Metabolites detected in rumen fluid of mid-lactation Holstein dairy cows (Bos taurus) by GC-TOF MS

Rumen fluid was collected by oral stomach tube before the morning feeding from mid-lactation Holstein cows on a standard mixed forage and concentrate diet. It was analysed by gas chromatography with time-of-flight mass spectrometry after derivatization. Rumen fluid is a fermentation broth: its small molecules come from feed, from the microbial community and from the host.

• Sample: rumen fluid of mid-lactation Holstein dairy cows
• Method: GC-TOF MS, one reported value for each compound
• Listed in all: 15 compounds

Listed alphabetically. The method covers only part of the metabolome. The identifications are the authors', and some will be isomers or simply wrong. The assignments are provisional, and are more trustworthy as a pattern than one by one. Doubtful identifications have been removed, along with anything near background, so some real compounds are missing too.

• 5-Aminopentanoic acid
• Alanine
• Asparagine
• Fumaric acid
• Glucose
• Glycerol
• Glycine
• Isoleucine
• Lactic acid
• Malic acid
• Methylmalonic acid
• Oxalic acid
• Phenethylamine
• Phosphate
• Pyroglutamic acid

The list is made up of small polar compounds: amino acids, organic acids such as lactic, fumaric, malic and oxalic acid, glucose, glycerol and phosphate. 5-Aminopentanoic acid and phenethylamine are products of microbial amino acid breakdown, as expected in a fermenting community. Volatile fatty acids, the main rumen fermentation products, are not among the names, which reflects what this method captures rather than rumen chemistry.